Stem metabolites of Peucedanum praeruptorum at flowering versus vegetative stage

Peucedanum praeruptorum is a perennial in the carrot family whose dried root is used in traditional Chinese medicine for its coumarins, including the praeruptorins. Stems were taken from garden-grown plants at the flowering stage and at the earlier vegetative stage and profiled by untargeted liquid chromatography–mass spectrometry. The stages were harvested at different points of one growing season, so development and season cannot be separated.

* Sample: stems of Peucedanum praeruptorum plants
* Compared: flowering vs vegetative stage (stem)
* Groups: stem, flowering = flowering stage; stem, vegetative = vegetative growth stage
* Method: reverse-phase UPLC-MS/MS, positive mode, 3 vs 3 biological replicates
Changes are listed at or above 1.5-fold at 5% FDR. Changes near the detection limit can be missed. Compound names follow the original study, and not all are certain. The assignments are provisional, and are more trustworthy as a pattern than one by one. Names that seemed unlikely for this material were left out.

Of 38 compounds compared, 2 were higher and 13 lower in “stem, flowering” than in “stem, vegetative”.

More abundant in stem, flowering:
* Sinapic acid; 17x, 3/3 agree, q=0.003
* Marmesin; 3.1x, 3/3 agree, q=0.04

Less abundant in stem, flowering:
* Inosine; 31x, 3/3 agree, q=0.003
* Pipecolic acid; 12x, 3/3 agree, q=0.005
* Glutathione disulfide; 6.9x, 3/3 agree, q=0.01
* 5'-Methylthioadenosine; 5.6x, 3/3 agree, q=0.003
* 2-Aminoadipic acid; 5.3x, 3/3 agree, q=0.003
* Glucose 1-phosphate; 3.9x, 3/3 agree, q=0.04
* Adenine; 3.9x, 3/3 agree, q=0.005
* Methionine; 3.6x, 3/3 agree, q=0.04
* Adenosine; 3.4x, 3/3 agree, q=0.008
* alpha-Linolenic acid; 3x, 3/3 agree, q=0.006
* Guanine; 2.8x, 3/3 agree, q=0.04
* Isoleucine; 2.5x, 3/3 agree, q=0.03
* Thymidine; 2.2x, 3/3 agree, q=0.04

Flowering stems hold less of several nucleosides and nucleobases (inosine, adenosine, adenine, guanine, thymidine, 5'-methylthioadenosine) and of amino acids such as methionine and isoleucine. Sinapic acid and the furanocoumarin precursor marmesin are higher at flowering.

The vegetative-stage stem differs from the other tissues sampled, so part of this contrast may reflect how different the young stem is as a tissue, not timing alone.

The compounds come from an untargeted survey.